# Liver bile acids of male C57BL/6J mice after 12 weeks of calorie restriction versus ad libitum chow

Male C57BL/6J mice were either fed chow freely or given 60% of the chow group's daily calories for 12 weeks. Bile acids in liver were then measured by targeted liquid chromatography–tandem mass spectrometry after an overnight fast. Bile acids are made from cholesterol in the liver, conjugated mainly to taurine in mice, and modified further by gut bacteria. Whether they carry a 12α-hydroxyl group, as cholic acid does, shapes how they signal through their receptors.

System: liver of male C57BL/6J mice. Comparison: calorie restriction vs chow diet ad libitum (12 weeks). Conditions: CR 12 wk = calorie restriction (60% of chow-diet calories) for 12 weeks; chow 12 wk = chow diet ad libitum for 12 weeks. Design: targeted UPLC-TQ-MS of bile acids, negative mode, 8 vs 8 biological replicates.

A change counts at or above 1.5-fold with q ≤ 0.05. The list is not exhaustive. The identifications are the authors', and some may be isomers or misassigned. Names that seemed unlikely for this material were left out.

Of 27 compounds tested, 3 were higher and none lower in “CR 12 wk” than in “chow 12 wk”.

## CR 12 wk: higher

| Metabolite | Fold | Consistent replicates |
| --- | --- | --- |
| Cholic acid | 5.7× | 7/8 |
| 7-Ketodeoxycholic acid | 2.8× | 7/8 |
| Glycocholic acid | 2.3× | 8/8 |

Bile acids higher with calorie restriction include cholic acid, its glycine conjugate and 7-ketodeoxycholic acid, all of which carry a 12α-hydroxyl group. This is consistent with a shift toward 12α-hydroxylated bile acids. Liver extracts include some blood.